## Human HepaRG culture medium after 24 h of 10 µM tebufenpyrad versus solvent, time-course series (negative mode)

Tebufenpyrad is a pesticide that inhibits mitochondrial complex I, lowering respiration and cellular ATP. In this time-course experiment, differentiated HepaRG liver cells received 10 µM tebufenpyrad or the 0.1% DMSO solvent, and the culture medium was taken after 24 h.

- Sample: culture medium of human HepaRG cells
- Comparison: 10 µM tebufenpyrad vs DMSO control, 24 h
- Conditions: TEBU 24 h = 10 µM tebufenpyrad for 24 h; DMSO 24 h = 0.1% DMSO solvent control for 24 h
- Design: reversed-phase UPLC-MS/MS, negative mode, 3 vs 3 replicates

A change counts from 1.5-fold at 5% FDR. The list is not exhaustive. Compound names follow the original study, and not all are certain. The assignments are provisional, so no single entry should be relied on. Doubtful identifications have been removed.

Of 32 compounds compared, 1 was higher and none lower in “TEBU 24 h” than in “DMSO 24 h”.

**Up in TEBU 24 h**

| compound | factor | same direction in | q |
| --- | --- | --- | --- |
| 3-Hydroxydecanoic acid | 11x | 3/3 | 0.02 |

3-Hydroxydecanoic acid, a medium-chain 3-hydroxy fatty acid, is higher in medium from treated cells. Much of the rest of the difference between the groups comes from tebufenpyrad's own glucuronide, sulfate and hydroxylated metabolites, which accumulate in the medium of treated cells.